**11,14-Eicosadienoic acid**

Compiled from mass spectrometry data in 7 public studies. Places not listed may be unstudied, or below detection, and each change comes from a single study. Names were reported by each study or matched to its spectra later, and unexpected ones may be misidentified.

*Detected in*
feces (Mus musculus) | 2 studies
hepatopancreas (Eriocheir sinensis) | 1 study
blood serum (Homo sapiens) | 1 study
blood serum (Mus musculus) | 1 study
Kupffer cells (Mus musculus) | 1 study
colon (Mus musculus) | 1 study

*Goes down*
antibiotic treatment vs none, both PRV-infected (2 dpi), in feces of mice: 37x (n=4)